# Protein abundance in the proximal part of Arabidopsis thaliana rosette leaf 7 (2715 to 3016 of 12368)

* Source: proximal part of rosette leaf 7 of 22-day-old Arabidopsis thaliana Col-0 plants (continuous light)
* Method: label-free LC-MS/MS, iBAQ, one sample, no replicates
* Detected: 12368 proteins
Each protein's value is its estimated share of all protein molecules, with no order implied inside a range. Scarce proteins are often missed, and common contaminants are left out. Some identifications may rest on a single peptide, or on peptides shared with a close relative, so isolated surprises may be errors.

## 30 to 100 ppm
gene,name
AAO,L-ascorbate oxidase
AAP19-1,AP-1 complex subunit sigma-1
ABCB25,"ABC transporter B family member 25, mitochondrial"
ABCC14,ABC transporter C family member 14
ABCF3,ABC transporter F family member 3
ABCG12,ABC transporter G family member 12
AGL18,Agamous-like MADS-box protein AGL18
AGO1,Protein argonaute 1
ALY4,THO complex subunit 4D
AP17,AP-2 complex subunit sigma
AP1M2,AP-1 complex subunit mu-2
AP2M,AP-2 complex subunit mu
ASA2,"Anthranilate synthase alpha subunit 2, chloroplastic"
AT14A,
At1g02335,Germin-like protein subfamily 2 member 2
At1g03400,1-aminocyclopropane-1-carboxylate oxidase homolog 4
At1g06550,3-hydroxyisobutyryl-CoA hydrolase-like protein 5
At1g10310,NADPH-dependent pterin aldehyde reductase
At1g13470,(thale cress) hypothetical protein
At1g21850,Sks8
At1g21900,Transmembrane emp24 domain-containing protein p24delta5
At1g22630,Uncharacterized protein
At1g23440,(thale cress) hypothetical protein
At1g26320,Zinc-binding dehydrogenase family protein
At1g27090,(thale cress) hypothetical protein
At1g52600,Signal peptidase complex catalytic subunit SEC11
At1g52780,RING-type E3 ubiquitin transferase
At1g60990,"Putative transferase At1g60990, chloroplastic"
At1g66680,AR401
At1g67350,At1g67350
At1g72880,AT1G72880 protein
At1g78200,Probable protein phosphatase 2C 17
At1g78915,At1g78915
At1g79260,Peroxynitrite isomerase Rv2717c
At1g79640,Protein kinase superfamily protein
At1g79720,(thale cress) hypothetical protein
At2g03420,Uncharacterized protein At2g03420
AT2G04280,
At2g07360,Uncharacterized protein At2g07360
At2g16940,At2g16940
AT2G18740,
At2g25280,Protein MEMO1
At2g26210,Uncharacterized protein At2g26210
At2g26730,Probable inactive receptor kinase At2g26730
At2g29290,Tropinone reductase homolog At2g29290
At2g31240,Putative kinesin light chain
At2g31490,At2g31490
At2g37690,phosphoribosylaminoimidazole carboxylase
At2g39190,ABC1 atypical kinase-like domain-containing protein
At2g42770,Expressed protein
At2g44760,Dihydroorotate dehydrogenase (DUF3598)
At2g45640,Histone deacetylase complex subunit SAP18
At3g02880,Probable inactive receptor kinase At3g02880
At3g04480,Diphthine--ammonia ligase
AT3G05000,
At3g07570,Cytochrome b561 and DOMON domain-containing protein At3g07570
AT3G08600,
At3g08780,AT3g08780/F17O14_25
At3g15810,Protein LURP-one-related 12
At3g16190,Probable inactive nicotinamidase At3g16190
At3g17770,At3g17770
At3g19990,Uncharacterized protein At3g19990
At3g50270,HXXXD-type acyl-transferase family protein
AT3G50590,
At3g50790,Putative LEA protein
At3g60340,Palmitoyl-protein thioesterase 1
At3g62310,Probable pre-mRNA-splicing factor ATP-dependent RNA helicase DEAH2
At4g01883,Coenzyme Q-binding protein COQ10 START domain-containing protein
At4g01897,At4g01897
At4g09620,Uncharacterized protein At4g09620
At4g10000,Thioredoxin family protein
At4g12980,Cytochrome b561 and DOMON domain-containing protein At4g12980
At4g13720,Inosine triphosphate pyrophosphatase
At4g18253,Receptor Serine/Threonine kinase-like protein
AT4G21445,
At4g26860,Pyridoxal phosphate homeostasis protein
At4g27390,Uncharacterized protein AT4g27390
At4g29490,Xaa-Pro dipeptidase
At4g34480,"Glucan endo-1,3-beta-glucosidase 7"
At4g35785,RNA-binding (RRM/RBD/RNP motifs) family protein
At5g01010,Uncharacterized protein At5g01010
At5g03905,"Iron-sulfur assembly protein IscA-like 2, mitochondrial"
At5g04710,aspartyl aminopeptidase
At5g06660,Calcium load-activated calcium channel
At5g07910,Leucine-rich repeat (LRR) family protein
AT5G11720,
At5g11900,Translation machinery-associated protein 22
At5g18400,Anamorsin homolog
AT5G19290,
At5g24460,Uncharacterized protein
At5g39590,(thale cress) hypothetical protein
At5g44400,Berberine bridge enzyme-like 26
AT5G47860,
At5g51830,Probable fructokinase-7
At5g52420,DUF7733 domain-containing protein
At5g55610,Isopentenyl-diphosphate delta-isomerase
At5g62930,GDSL esterase/lipase At5g62930
At5g64400,(thale cress) hypothetical protein
At5g66090,Cell wall integrity/stress response component
ATAB2,"Protein TAB2 homolog, chloroplastic"
ATJ2,Chaperone protein dnaJ 2
ATP6-2,ATP synthase subunit a-2
AXR1,NEDD8-activating enzyme E1 regulatory subunit AXR1
AXR4,Protein AUXIN RESPONSE 4
AXS1,UDP-D-apiose/UDP-D-xylose synthase 1
BAM5,Beta-amylase 5
BCCP2,"Biotin carboxyl carrier protein of acetyl-CoA carboxylase 2, chloroplastic"
BGAL8,Beta-galactosidase 8
BGAL9,Beta-galactosidase 9
BPA1,Binding partner of ACD11 1
BRN1,RNA-binding protein BRN1
CABIN1,Calcineurin-binding protein 1
CBC2,Serine/threonine-protein kinase 52
CBSCBSPB4,
CBSDUF1,DUF21 domain-containing protein At4g14240
CBSDUF2,DUF21 domain-containing protein At4g14230
CCS,"Copper chaperone for superoxide dismutase, chloroplastic/cytosolic"
CINV1,Alkaline/neutral invertase CINV1
CKA4,"Casein kinase II subunit alpha-4, chloroplastic"
CLPF,"Clp protease adapter protein ClpF, chloroplastic"
CLPS3,Protein CLP1 homolog
CLSC5,Probable methyltransferase At1g29790
CML20,Probable calcium-binding protein CML20
COR47,Dehydrin COR47
CPK11,Calcium-dependent protein kinase 11
CPP1,"Protein CHAPERONE-LIKE PROTEIN OF POR1, chloroplastic"
CSI1,Protein CELLULOSE SYNTHASE INTERACTIVE 1
CSN3,COP9 signalosome complex subunit 3
CSN8,COP9 signalosome complex subunit 8
CTPA1,"Carboxyl-terminal-processing peptidase 1, chloroplastic"
CURT1D,"Protein CURVATURE THYLAKOID 1D, chloroplastic"
CXE5,Probable carboxylesterase 5
CYCLASE2,Cyclase-like protein 2
DELTA-ADR,AP-3 complex subunit delta
DRT100,DNA damage-repair/toleration protein DRT100
EBM,Mannosylglycoprotein endo-beta-mannosidase
ECA1,"Calcium-transporting ATPase 1, endoplasmic reticulum-type"
ECI2,"Enoyl-CoA delta isomerase 2, peroxisomal"
ECI3,Enoyl-CoA delta isomerase 3
ENT1,Equilibrative nucleotide transporter 1
EXO,Protein EXORDIUM
FACT,Fatty alcohol:caffeoyl-CoA acyltransferase
FAD6,"Omega-6 fatty acid desaturase, chloroplastic"
FBA4,"Fructose-bisphosphate aldolase 4, cytosolic"
FDH,3-ketoacyl-CoA synthase 10
FER1,"Ferritin-1, chloroplastic"
FLA18,Fasciclin-like arabinogalactan protein 18
FMOGS-OX5,Flavin-containing monooxygenase FMO GS-OX5
G6PD2,"Glucose-6-phosphate 1-dehydrogenase 2, chloroplastic"
G6PD6,"Glucose-6-phosphate 1-dehydrogenase 6, cytoplasmic"
GAE6,UDP-glucuronate 4-epimerase 6
GALT6,Hydroxyproline O-galactosyltransferase GALT6
GAMMA-ADR,AP-1 complex subunit gamma-1
GDPD5,Glycerophosphodiester phosphodiesterase GDPD5
GLCAK1,Glucuronokinase 1
GRF5,14-3-3-like protein GF14 upsilon
GRP3S,Glycine-rich protein 3 short isoform
GSTZ1,Glutathione S-transferase Z1
HISN7,"Bifunctional phosphatase IMPL2, chloroplastic"
HIT4,Protein HEAT INTOLERANT 4
HMGS,Hydroxymethylglutaryl-CoA synthase
HON4,
HSP90-3,Heat shock protein 90-3
INVE,"Alkaline/neutral invertase E, chloroplastic"
IPK2b,Inositol polyphosphate multikinase beta
IPP2,"Isopentenyl-diphosphate Delta-isomerase II, chloroplastic"
ISA3,"Isoamylase 3, chloroplastic"
ITPK1,Inositol-tetrakisphosphate 1-kinase 1
IVD,"Isovaleryl-CoA dehydrogenase, mitochondrial"
JMJ30,Lysine-specific demethylase JMJ30
KAT1,"3-ketoacyl-CoA thiolase 1, peroxisomal"
KTI5,Kunitz trypsin inhibitor 5
LARP6B,La-related protein 6B
LKHA4,Leucine aminopeptidase
LPPE1,"Lipid phosphate phosphatase epsilon 1, chloroplastic"
LSM6B,Sm-like protein LSM36B
LUT2,"Lycopene epsilon cyclase, chloroplastic"
MBP1,Myrosinase-binding protein 1
MFL1,"Protein MITOFERRINLIKE 1, chloroplastic"
MGD1,"Monogalactosyldiacylglycerol synthase 1, chloroplastic"
MLP28,MLP-like protein 28
MSI1,Histone-binding protein MSI1
MTK,Methylthioribose kinase
MVP1,Inactive GDSL esterase/lipase-like protein 25
NAPRT1,Nicotinate phosphoribosyltransferase 1
NAT6,Nucleobase-ascorbate transporter 6
NCER2,Neutral ceramidase 2
NIFU2,"NifU-like protein 2, chloroplastic"
NIP1-1,Aquaporin NIP1-1
NUDT20,"Nudix hydrolase 20, chloroplastic"
NUP62,Nuclear pore complex protein NUP62
P4H2,Prolyl 4-hydroxylase 2
PABN1,Polyadenylate-binding protein 1
PAF2,Proteasome subunit alpha type-1-B
PANK2,Pantothenate kinase 2
PCK1,Phosphoenolpyruvate carboxykinase (ATP) 1
PDE338,"Protein PIGMENT DEFECTIVE 338, chloroplastic"
PDIL5-4,Protein disulfide-isomerase 5-4
PER47,Peroxidase 47
PERK1,Proline-rich receptor-like protein kinase PERK1
PGLP2,Phosphoglycolate phosphatase 2
PP2A1,Serine/threonine-protein phosphatase PP2A-1 catalytic subunit
PRL1,Protein pleiotropic regulatory locus 1
PRP8A,Pre-mRNA-processing-splicing factor 8A
PRS3,"Ribose-phosphate pyrophosphokinase 3, chloroplastic"
PSA3,"Photosystem I assembly factor PSA3, chloroplastic"
PSAT2,"Phosphoserine aminotransferase 2, chloroplastic"
PTAC12,"Protein PLASTID TRANSCRIPTIONALLY ACTIVE 12, chloroplastic"
QUA3,Probable pectin methyltransferase QUA3
RACK1B,Small ribosomal subunit protein RACK1y
RBP47B',Polyadenylate-binding protein RBP47B'
RER2,"Protein RETICULATA-RELATED 2, chloroplastic"
RH37,DEAD-box ATP-dependent RNA helicase 37
RH6,DEAD-box ATP-dependent RNA helicase 6
RKL1,Probable inactive receptor kinase At1g48480
RLP23,Receptor like protein 23
RPI4,"Probable ribose-5-phosphate isomerase 4, chloroplastic"
RPL10AB,Large ribosomal subunit protein uL1y
RPL21M,Large ribosomal subunit protein bL21m
RPL35,Large ribosomal subunit protein bL35c
RPL7AA,Large ribosomal subunit protein eL8z
RPL9D,Large ribosomal subunit protein uL6x
RPN9B,26S proteasome non-ATPase regulatory subunit 13 homolog B
rpoB,DNA-directed RNA polymerase subunit beta
rpoC2,DNA-directed RNA polymerase subunit beta''
RPP8,Disease resistance protein RPP8
RPS3C,Small ribosomal subunit protein uS3x
RS41,Serine/arginine-rich splicing factor RS41
SAG13,Senescence-associated protein 13
SAMC1,"S-adenosylmethionine carrier 1, chloroplastic/mitochondrial"
SBT1.2,Subtilisin-like protease SBT1.2
SEC221,25.3 kDa vesicle transport protein SEC22-1
SEC23B,Protein transport protein SEC23 B
SEOB,Protein SIEVE ELEMENT OCCLUSION B
SGPP,Haloacid dehalogenase-like hydrolase domain-containing protein Sgpp
sks17,
SLAH2,S-type anion channel SLAH2
SNAT2,"GCN5-related N-acetyltransferase 1, chloroplastic"
SPS4,Sucrose-phosphate synthase 4
SR34A,Serine/arginine-rich splicing factor SR34A
SRP19,Signal recognition particle 19 kDa protein
STT3A,Dolichyl-diphosphooligosaccharide--protein glycosyltransferase subunit STT3A
SUN1,SUN domain-containing protein 1
SYP71,Syntaxin-71
TATB,"Sec-independent protein translocase protein TATB, chloroplastic"
TH2,"Bifunctional TH2 protein, mitochondrial"
TIC21,"Protein TIC 21, chloroplastic"
TIM23-2,Mitochondrial import inner membrane translocase subunit TIM23-2
TMN11,Transmembrane 9 superfamily member 11
TPR3,
TYRAAT2,"Arogenate dehydrogenase 2, chloroplastic"
U2AF65A,Splicing factor U2af large subunit A
UBP14,Ubiquitin carboxyl-terminal hydrolase 14
UGLYAH,(S)-ureidoglycine aminohydrolase
UGT75D1,UDP-glycosyltransferase 75D1
UGT78D2,Flavonol 3-O-glucosyltransferase
UGT87A2,UDP-glycosyltransferase 87A2
UPF1,Regulator of nonsense transcripts 1 homolog
USP,UDP-sugar pyrophosphorylase

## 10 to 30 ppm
gene,protein
ACC1,Acetyl-CoA carboxylase 1
ACP3,"Acyl carrier protein 3, chloroplastic"
AS1,Transcription factor AS1
At1g09150,(thale cress) hypothetical protein
At1g24050,At1g24050/T23E23_11
At1g31850,Probable methyltransferase PMT20
At1g44835,YbaK/aminoacyl-tRNA synthetase-associated domain-containing protein
At1g69460,Transmembrane emp24 domain-containing protein p24delta10
At2g16660,(thale cress) hypothetical protein
At3g15410,Leucine-rich repeat (LRR) family protein
At3g18280,(thale cress) hypothetical protein
At4g26870,"Aspartate--tRNA ligase 1, cytoplasmic"
At4g34215,Probable carbohydrate esterase At4g34215
At4g36530,AT4G36530 protein
At5g03370,acylphosphatase
At5g47540,Putative MO25-like protein At5g47540
At5g67630,RuvB-like helicase
BOB1,Protein BOBBER 1
CCT6A,T-complex protein 1 subunit zeta 1
CYP71B12,Cytochrome P450 71B12
CYSD1,Bifunctional L-3-cyanoalanine synthase/cysteine synthase D1
DLD,"D-lactate dehydrogenase [cytochrome], mitochondrial"
FLOT1,Flotillin-like protein 1
GLP10,Germin-like protein subfamily 2 member 4
GNAT7,"GCN5-related N-acetyltransferase 7, chloroplastic"
HSP70-16,Heat shock 70 kDa protein 16
JAL22,Jacalin-related lectin 22
LTO1,Thiol-disulfide oxidoreductase LTO1
MSR2,Protein MANNAN SYNTHESIS-RELATED 2
NRPB11,"DNA-directed RNA polymerases II, IV and V subunit 11"
NUDT23,"Nudix hydrolase 23, chloroplastic"
P4H9,Probable prolyl 4-hydroxylase 9
P67,"Pentatricopeptide repeat-containing protein At4g16390, chloroplastic"
PRMT13,Probable histone-arginine methyltransferase 1.3
PRP31,U4/U6 small nuclear ribonucleoprotein Prp31 homolog
RABF2B,Ras-related protein RABF2b
RANBP1C,Ran-binding protein 1 homolog c
RFS5,Probable galactinol--sucrose galactosyltransferase 5
RPL17A,Large ribosomal subunit protein uL22z
RPL18AC,Large ribosomal subunit protein eL20x
SCPL51,Serine carboxypeptidase-like 51
U2A',U2 small nuclear ribonucleoprotein A'
VSR1,Vacuolar-sorting receptor 1